Metabolites of Pseudomonas protegens under 400 mM NaCl (LC-MS, negative mode)

Wild-type Pseudomonas protegens, a root-colonizing soil bacterium used in plant biocontrol, was grown in nutrient broth containing 400 mM NaCl to early logarithmic phase. The cells were washed in isosmotic salt solution, and extracts were profiled by reverse-phase LC-MS in negative ionization mode. Names come from database matching of an untargeted survey.

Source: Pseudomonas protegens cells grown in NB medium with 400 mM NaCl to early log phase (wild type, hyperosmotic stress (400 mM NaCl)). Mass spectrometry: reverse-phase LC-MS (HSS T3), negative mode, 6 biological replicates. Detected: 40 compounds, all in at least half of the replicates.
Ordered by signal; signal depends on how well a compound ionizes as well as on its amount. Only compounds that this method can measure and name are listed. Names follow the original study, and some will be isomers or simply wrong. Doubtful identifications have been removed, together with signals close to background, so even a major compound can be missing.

  LPE 16:0
  LPE 18:1
  Xanthine
  PG 16:1_18:1
  PE 16:1_18:1
  LPG 16:0
  LPG 18:1
  AMP
  LPE 16:1
  cGMP
  GMP
  Glutamic acid
  UDP-N-acetylglucosamine
  cAMP
  FAD
  UMP
  Hypoxanthine
  UDP-N-acetylmuramic acid
  Gluconic acid
  Malic acid
  Phosphate
  Citric acid
  Glycerol 3-phosphate
  N-Acetylglutamic acid
  Glutaric acid
  dTMP
  Aspartic acid
  Pantothenic acid
  NAD+
  Adenylosuccinic acid
  CMP
  FMN
  Coproporphyrin III
  Guanosine
  Phenylalanine
  3-Hydroxybutyric acid
  N-Acetylglucosamine 6-phosphate
  dTDP-rhamnose
  dCMP
  dAMP

Lysophosphatidylethanolamines and lysophosphatidylglycerols, along with PE and PG species, rank at the top, consistent with the phosphatidylethanolamine- and phosphatidylglycerol-rich membranes of Gram-negative bacteria. Cell-wall and envelope precursors such as UDP-N-acetylglucosamine, UDP-N-acetylmuramic acid and dTDP-rhamnose were detected, as were many nucleotides and cofactors (AMP, GMP, cAMP, cGMP, FAD, FMN, NAD+).